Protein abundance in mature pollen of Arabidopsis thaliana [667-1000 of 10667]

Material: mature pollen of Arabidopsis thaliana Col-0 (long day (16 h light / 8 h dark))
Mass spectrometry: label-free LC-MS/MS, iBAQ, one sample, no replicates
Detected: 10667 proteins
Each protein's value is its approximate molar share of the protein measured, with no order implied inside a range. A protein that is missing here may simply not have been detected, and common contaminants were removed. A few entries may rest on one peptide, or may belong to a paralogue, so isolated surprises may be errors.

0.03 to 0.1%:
ACA11 (Putative calcium-transporting ATPase 11, plasma membrane-type)
ARAC6 (Rac-like GTP-binding protein ARAC6)
At1g15270 (Uncharacterized protein At1g15270)
At1g51650 (ATP synthase subunit epsilon, mitochondrial)
At1g62450 (Rho GDP-dissociation inhibitor 1)
At1g77880 (Putative F-box protein At1g77880)
At2g34250 (AT2G34250 protein)
AT4G16450
At4g27585 (Band 7 domain-containing protein)
At5g13850 (Nascent polypeptide-associated complex subunit alpha-like protein 3)
At5g65750 (2-oxoglutarate dehydrogenase, E1 component)
BPA1 (Binding partner of ACD11 1)
CCT6B (T-complex protein 1 subunit zeta 2)
CML26 (Probable calcium-binding protein CML26)
EXPB5 (Expansin-B5)
GLT1 (Glutamate synthase 1 [NADH], chloroplastic)
ITPK1 (Inositol-tetrakisphosphate 1-kinase 1)
LACS8 (Long chain acyl-CoA synthetase 8)
LEA46 (Late embryogenesis abundant protein 46)
MTHFR2 (Methylenetetrahydrofolate reductase (NADH) 2)
NAD7 (NADH dehydrogenase [ubiquinone] iron-sulfur protein 2)
PAF1 (Proteasome subunit alpha type-1-A)
PBF1 (Proteasome subunit beta type-1)
PDIL2-3 (Protein disulfide-isomerase 2-3)
PIRL9 (Plant intracellular Ras-group-related LRR protein 9)
PSL4 (Glucosidase 2 subunit beta)
RD21B (Probable cysteine protease RD21B)
SCRL20 (Putative defensin-like protein 236)
UXS5 (UDP-glucuronic acid decarboxylase 5)

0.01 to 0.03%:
4CLL7 (4-coumarate--CoA ligase-like 7)
ABC1 (Protein ABC transporter 1, mitochondrial)
ABCF1 (ABC transporter F family member 1)
ABCI20 (ABC transporter I family member 20)
ACA2 (Calcium-transporting ATPase 2, plasma membrane-type)
ACA9 (Calcium-transporting ATPase 9, plasma membrane-type)
ACBP4 (Acyl-CoA-binding domain-containing protein 4)
ACBP6 (Acyl-CoA-binding domain-containing protein 6)
ACLA-1 (ATP-citrate synthase alpha chain protein 1)
ACT11 (Actin-11)
ADF12 (Actin-depolymerizing factor 12)
ADH2 (Alcohol dehydrogenase class-3)
ADK2 (Adenosine kinase 2)
AGM1 (Arabinogalactan O-methyltransferase 1)
AKR2B (Ankyrin repeat domain-containing protein 2B)
ALATS (Alanine--tRNA ligase)
ANN2 (Annexin D2)
APA1 (Aspartic proteinase A1)
APK1 (Adenylyl-sulfate kinase 1, chloroplastic)
APP1 (Aminopeptidase P1)
APXS (L-ascorbate peroxidase S, chloroplastic/mitochondrial)
ARA1 (L-arabinokinase)
ARP2 (Large ribosomal subunit protein uL3y)
At1g02816 (Uncharacterized protein)
At1g07645 (DSI-1VOC)
At1g09870 (Multiple inositol polyphosphate phosphatase 1)
At1g12070 (At1g12070)
At1g14450 (NADH dehydrogenase [ubiquinone] 1 beta subcomplex subunit 3-B)
At1g15470 (Serine-threonine kinase receptor-associated protein)
At1g18070 (T10F20.8 protein)
At1g18270 (Ketose-bisphosphate aldolase class-II family protein)
At1g23100 (Protein groES)
At1g23670 (OBP32pep protein, putative (DUF220))
At1g23750 (F5O8.30 protein)
At1g50380 (Prolyl endopeptidase)
At1g52740 (Probable histone H2A variant 3)
At1g67360 (REF/SRPP-like protein At1g67360)
At1g69460 (Transmembrane emp24 domain-containing protein p24delta10)
At1g72880 (AT1G72880 protein)
At1g73230 (Nascent polypeptide-associated complex subunit beta)
At1g77710 (Ubiquitin-fold modifier 1)
At1g79640 (Protein kinase superfamily protein)
At2g02050 (NADH dehydrogenase [ubiquinone] 1 beta subcomplex subunit 7)
At2g19010 (GDSL esterase/lipase At2g19010)
At2g21250 (NAD(P)-linked oxidoreductase superfamily protein)
At2g31490 (At2g31490)
AT2G32090
At2g32520 (Alpha/beta-Hydrolases superfamily protein)
At2g33220 (NADH dehydrogenase [ubiquinone] 1 alpha subcomplex subunit 13-B)
At2g39960 (Signal peptidase complex subunit 2)
At2g42230 (TBCC domain-containing protein 1)
At2g46540 (At2g46540/F11C10.23)
At3g05230 (Signal peptidase complex subunit 3A)
At3g07680 (Transmembrane emp24 domain-containing protein p24beta2)
At3g07820 (Polygalacturonase)
At3g10780 (Transmembrane emp24 domain-containing protein p24delta6)
At3g11710 (Lysine--tRNA ligase, cytoplasmic)
At3g12260 (NADH dehydrogenase [ubiquinone] 1 alpha subcomplex subunit 6)
At3g12390 (Nascent polypeptide-associated complex subunit alpha-like protein 1)
At3g12800 (Peroxisomal 2,4-dienoyl-CoA reductase [(3E)-enoyl-CoA-producing])
At3g15090 (AT3g15090/K15M2_24)
At3g15290 ((thale cress) hypothetical protein)
At3g18410 (NADH dehydrogenase [ubiquinone] 1 beta subcomplex subunit 10-B)
At3g19310 (MAP3K protein kinase-like protein)
At3g20790 (NAD(P)-binding Rossmann-fold superfamily protein)
At3g24360 (3-hydroxyisobutyryl-CoA hydrolase-like protein 4, mitochondrial)
At3g47520 (Malate dehydrogenase, chloroplastic)
At3g51470 (Probable protein phosphatase 2C 47)
At3g53065 (SUEL-type lectin domain-containing protein)
AT3G53080
At3g55140 (Pectate lyase)
At3g57890 (TBCC domain-containing protein 1)
At3g58610 (Ketol-acid reductoisomerase, chloroplastic)
At3g62120 (Proline--tRNA ligase, cytoplasmic)
At3g62360 (Uncharacterized protein At3g62360)
At3g62790 (NADH dehydrogenase [ubiquinone] iron-sulfur protein 5-B)
At4g04360 (Transmembrane protein, putative (DUF1068))
At4g10603 (Putative defensin-like protein 169)
At4g13360 (3-hydroxyisobutyryl-CoA hydrolase-like protein 3, mitochondrial)
At4g13780 (Methionine--tRNA ligase, cytoplasmic)
At4g14360 (Probable methyltransferase PMT3)
AT4G17720
At4g17830 (Acetylornithine deacetylase)
At4g21105 (Cytochrome-c oxidase/ electron carrier)
At4g22490 (RCc3-like protein)
At4g23885 (Uncharacterized protein)
At4g24830 (Argininosuccinate synthase, chloroplastic)
At4g26910 (Dihydrolipoyllysine-residue succinyltransferase component of 2-oxoglutarate dehydrogenase complex 2, mitochondrial)
At4g28000 (P-loop containing nucleoside triphosphate hydrolases superfamily protein)
At4g31440 (Transcriptional regulator of RNA polII, SAGA, subunit)
AT4G36600
At4g40100 (Putative GEM-like protein 3)
At5g06060 (Tropinone reductase homolog At5g06060)
At5g07490 (Transmembrane protein)
At5g08160 (non-specific serine/threonine protein kinase)
At5g11200 (RNA helicase)
At5g12940 (Leucine-rich repeat-containing N-terminal plant-type domain-containing protein)
At5g13350 ((thale cress) hypothetical protein)
At5g17000 (2-alkenal reductase [NAD(P)(+)])
At5g27470 (Serine--tRNA ligase, cytoplasmic)
AT5G39870
At5g42850 (Thioredoxin-like protein Clot)
AT5G46990
At5g47890 (NADH dehydrogenase [ubiquinone] 1 alpha subcomplex subunit 2)
At5g49950 (Alpha/beta-Hydrolases superfamily protein)
At5g51030 (Short-chain dehydrogenase/reductase)
At5g51950 (Uncharacterized protein At5g51950)
AT5G56350
At5g57330 (glucose-6-phosphate 1-epimerase)
AT5G60160
At5g63680 (Pyruvate kinase)
At5g67490 (Succinate dehydrogenase assembly factor 4, mitochondrial)
ATP4 (ATP synthase protein MI25)
atpB (ATP synthase subunit beta, chloroplastic)
ATTI3 (Defensin-like protein 194)
B''DELTA (Probable serine/threonine protein phosphatase 2A regulatory subunit B''delta)
BETAB-AD (Beta-adaptin-like protein B)
BGAL7 (Beta-galactosidase 7)
BOU (Mitochondrial carnitine/acylcarnitine carrier-like protein)
BTF3 (Basic transcription factor 3)
CAC2 (Biotin carboxylase, chloroplastic)
CAD7 (Cinnamyl alcohol dehydrogenase 7)
CALS5 (Callose synthase 5)
CAR7 (Protein C2-DOMAIN ABA-RELATED 7)
CBR1 (NADH--cytochrome b5 reductase 1)
CCT1 (T-complex protein 1 subunit alpha)
CCT4 (T-complex protein 1 subunit delta)
CCT5 (T-complex protein 1 subunit epsilon)
CID5 (Polyadenylate-binding protein-interacting protein 5)
CML29 (Probable calcium-binding protein CML29)
COX6B-3 (Cytochrome c oxidase subunit 6b-3)
CPK11 (Calcium-dependent protein kinase 11)
CRRSP26 (Cysteine-rich repeat secretory protein 26)
CRRSP29 (Cysteine-rich repeat secretory protein 29)
CRRSP35 (Putative cysteine-rich repeat secretory protein 35)
CSD2 (Superoxide dismutase [Cu-Zn] 2, chloroplastic)
CSP4 (Cold shock domain-containing protein 4)
CSY5 (Citrate synthase 5, mitochondrial)
CWINV4 (Beta-fructofuranosidase, insoluble isoenzyme CWINV4)
CYB (Transmembrane emp24 domain-containing protein p24delta4)
CYOP (Probable cytosolic oligopeptidase A)
CYTB5-E (Cytochrome b5 isoform E)
DAP (LL-diaminopimelate aminotransferase, chloroplastic)
DGK5 (Diacylglycerol kinase 5)
DRP1B (Phragmoplastin DRP1B)
DRP2B (Dynamin-2B)
DSK2B (Ubiquitin domain-containing protein DSK2b)
ECA1 (Calcium-transporting ATPase 1, endoplasmic reticulum-type)
ECHIA (Probable enoyl-CoA hydratase 1, peroxisomal)
ELF5A-1 (Eukaryotic translation initiation factor 5A-1)
FBA6 (Fructose-bisphosphate aldolase 6, cytosolic)
FER1 (Ferritin-1, chloroplastic)
FER2 (Ferritin-2, chloroplastic)
FER3 (Ferritin-3, chloroplastic)
FIM5 (Fimbrin-5)
FOLD2 (Bifunctional protein FolD 2)
GAPCP1 (Glyceraldehyde-3-phosphate dehydrogenase GAPCP1, chloroplastic)
GDI1 (Guanosine nucleotide diphosphate dissociation inhibitor 1)
GDPD5 (Glycerophosphodiester phosphodiesterase GDPD5)
GDPDL7 (Glycerophosphodiester phosphodiesterase GDPDL7)
GRF1 (14-3-3-like protein GF14 chi)
GRF3 (14-3-3-like protein GF14 psi)
GRXS12 (Monothiol glutaredoxin-S12, chloroplastic)
HACL (2-hydroxyacyl-CoA lyase)
HMGB15 (High mobility group B protein 15)
HSP70-9 (Heat shock 70 kDa protein 9, mitochondrial)
IBI1 (Aspartate--tRNA ligase 2, cytoplasmic)
IDH3 (Isocitrate dehydrogenase [NAD] regulatory subunit 3, mitochondrial)
IDH6 (Isocitrate dehydrogenase [NAD] catalytic subunit 6, mitochondrial)
INVH (Probable alkaline/neutral invertase A, chloroplastic)
JAL16 (Jacalin-related lectin 16)
JGB (Protein JINGUBANG)
KAT1 (3-ketoacyl-CoA thiolase 1, peroxisomal)
KDSA1 (2-dehydro-3-deoxyphosphooctonate aldolase 1)
LACS7 (Long chain acyl-CoA synthetase 7, peroxisomal)
LARP6C (La-related protein 6C)
LCR1 (Defensin-like protein 147)
LTA3 (Dihydrolipoyllysine-residue acetyltransferase component 1 of pyruvate dehydrogenase complex, mitochondrial)
Mge2 (GrpE protein homolog 2, mitochondrial)
MIC60 (MICOS complex subunit MIC60, mitochondrial)
MIRO2 (Mitochondrial Rho GTPase 2)
MMT1 (Methionine S-methyltransferase)
MOD1 (Enoyl-[acyl-carrier-protein] reductase [NADH], chloroplastic)
MP3 (Probable steroid-binding protein 3)
MPPalpha2 (Probable mitochondrial-processing peptidase subunit alpha-2, chloroplastic/mitochondrial)
MT-CYB (Cytochrome b)
MTACP2 (Acyl carrier protein 2, mitochondrial)
MVD1 (Diphosphomevalonate decarboxylase MVD1, peroxisomal)
NDPK3 (Nucleoside diphosphate kinase III, chloroplastic/mitochondrial)
NMT1 (Phosphoethanolamine N-methyltransferase 1)
NQR
NSF (Vesicle-fusing ATPase)
NTF2B (Nuclear transport factor 2B)
NUDT16 (Nudix hydrolase 16, mitochondrial)
OEP162 (Outer envelope pore protein 16-2, chloroplastic)
OMT1 (Flavone 3'-O-methyltransferase 1)
OST1B (Dolichyl-diphosphooligosaccharide--protein glycosyltransferase subunit 1B)
OST3B (Probable dolichyl-diphosphooligosaccharide--protein glycosyltransferase subunit 3B)
P58IPK (DnaJ protein P58IPK homolog)
PAA2 (Proteasome subunit alpha type-6-B)
PAB4 (Polyadenylate-binding protein 4)
PAC1 (Proteasome subunit alpha type-4-A)
PAD1 (Proteasome subunit alpha type-7-A)
PAP17 (Purple acid phosphatase 17)
PAP25 (Purple acid phosphatase 25)
PBC1 (Proteasome subunit beta type-3-A)
PBD2 (Proteasome subunit beta type-2-B)
PBE1 (Proteasome subunit beta type-5-A)
PBG1 (Proteasome subunit beta type-4)
PCBER1 (Phenylcoumaran benzylic ether reductase 1)
PDH-E1 ALPHA (Pyruvate dehydrogenase E1 component subunit alpha-3, chloroplastic)
PDIL5-3 (Protein disulfide-isomerase 5-3)
PGD3 (6-phosphogluconate dehydrogenase, decarboxylating 3, chloroplastic)
PGK1 (Phosphoglycerate kinase 1, chloroplastic)
PGL5 (Probable 6-phosphogluconolactonase 5)
PHB3 (Prohibitin-3, mitochondrial)
PIN1 (Peptidyl-prolyl cis-trans isomerase Pin1)
PIRL1 (Plant intracellular Ras-group-related LRR protein 1)
PLDALPHA1 (Phospholipase D alpha 1)
PLIM2B (LIM domain-containing protein PLIM2b)
PMD2 (Peroxisomal and mitochondrial division factor 2)
PP16-2 (16 kDa phloem protein 2)
PPC3 (Phosphoenolpyruvate carboxylase 3)
PRA1B4 (PRA1 family protein B4)
PRXIIE (Peroxiredoxin-2E, chloroplastic)
psbC (Photosystem II CP43 reaction center protein)
PVA11 (Vesicle-associated protein 1-1)
PXG4 (Probable peroxygenase 4)
PYRE-F (Uridine 5'-monophosphate synthase)
RABA2C (Ras-related protein RABA2c)
RABF1 (Ras-related protein RABF1)
RALFL25 (Protein RALF-like 25)
RANBP1A (Ran-binding protein 1 homolog a)
RBG2 (Glycine-rich RNA-binding protein 2, mitochondrial)
RBG8 (Glycine-rich RNA-binding protein 8)
RBP45B (Polyadenylate-binding protein RBP45B)
RBP45C (Polyadenylate-binding protein RBP45C)
RHM1 (Trifunctional UDP-glucose 4,6-dehydratase/UDP-4-keto-6-deoxy-D-glucose 3,5-epimerase/UDP-4-keto-L-rhamnose-reductase RHM1)
RPL17A (Large ribosomal subunit protein uL22z)
RPL18B (Large ribosomal subunit protein eL18y)
RPL19B (Large ribosomal subunit protein eL19z)
RPL19C (Large ribosomal subunit protein eL19y)
RPL27C (Large ribosomal subunit protein eL27x)
RPL34B (Large ribosomal subunit protein eL34y)
RPL36AA (Large ribosomal subunit protein eL42z/eL42y)
RPL37C (Large ribosomal subunit protein eL37x)
RPN11 (26S proteasome non-ATPase regulatory subunit 14 homolog)
RPN1A (26S proteasome non-ATPase regulatory subunit 2 homolog A)
RPN2A (26S proteasome non-ATPase regulatory subunit 1 homolog A)
RPS12A (Small ribosomal subunit protein eS12z)
RPS15A (Small ribosomal subunit protein uS19u)
RPS16C (Small ribosomal subunit protein uS9x)
RPS19C (Small ribosomal subunit protein eS19x)
RPS3A (Small ribosomal subunit protein uS3z)
RPS3AA (Small ribosomal subunit protein eS1z)
RPS6A (Small ribosomal subunit protein eS6z)
RPS9C (Small ribosomal subunit protein uS4y)
RPT2A (26S proteasome regulatory subunit 4 homolog A)
RPT3 (26S proteasome regulatory subunit 6B homolog)
RPT4A (26S proteasome regulatory subunit 10B homolog A)
RPT6A (26S proteasome regulatory subunit 8 homolog A)
RTNLB6 (Reticulon-like protein B6)
SAM1 (S-adenosylmethionine synthase 1)
SCPL29 (Serine carboxypeptidase-like 29)
SCPL49 (Serine carboxypeptidase-like 49)
SCRL19 (Defensin-like protein 241)
SCRL24 (Putative defensin-like protein 230)
SDC (Serine decarboxylase)
SEC23B (Protein transport protein SEC23 B)
SEC24B (Protein transport protein SEC24 B)
SEC31B (Protein transport protein SEC31 homolog B)
SFGH (S-formylglutathione hydrolase)
SHM1 (Serine hydroxymethyltransferase 1, mitochondrial)
SHM2 (Serine hydroxymethyltransferase 2, mitochondrial)
SIR (Assimilatory sulfite reductase (ferredoxin), chloroplastic)
SNAP30 (Putative SNAP25 homologous protein SNAP30)
STR1 (Thiosulfate/3-mercaptopyruvate sulfurtransferase 1, mitochondrial)
SYNC1 (Asparagine--tRNA ligase, cytoplasmic 1)
TIF3A1 (Eukaryotic translation initiation factor 3 subunit A)
TIF3B1 (Eukaryotic translation initiation factor 3 subunit B)
TIF3C1 (Eukaryotic translation initiation factor 3 subunit C)
TIF3E1 (Eukaryotic translation initiation factor 3 subunit E)
TIF3H1 (Eukaryotic translation initiation factor 3 subunit H)
TIF3K1 (Eukaryotic translation initiation factor 3 subunit K)
TIM13 (Mitochondrial import inner membrane translocase subunit TIM13)
TIM9 (Mitochondrial import inner membrane translocase subunit TIM9)
TOM20-2 (Mitochondrial import receptor subunit TOM20-2)
TOM40-1 (Mitochondrial import receptor subunit TOM40-1)
TPP2 (Tripeptidyl-peptidase 2)
TRX4 (Thioredoxin H4)
TS1 (Threonine synthase 1, chloroplastic)
TUBA1 (Tubulin alpha-1 chain)
TUBB1 (Tubulin beta-1 chain)
UBA1 (Ubiquitin-activating enzyme E1 1)
UBC36 (Ubiquitin-conjugating enzyme E2 36)
UBP13 (Ubiquitin C-terminal hydrolase 13)
UCRQ-2 (Cytochrome b-c1 complex subunit 8-2, mitochondrial)
UEV1C (Ubiquitin-conjugating enzyme E2 variant 1C)
UGD4 (UDP-glucose 6-dehydrogenase 4)
UP3 (Stress-response A/B barrel domain-containing protein UP3)
USP (UDP-sugar pyrophosphorylase)
UXS4 (UDP-glucuronic acid decarboxylase 4)
VHA-a3 (V-type proton ATPase subunit a3)
VLN2 (Villin-2)
YKT61 (VAMP-like protein YKT61)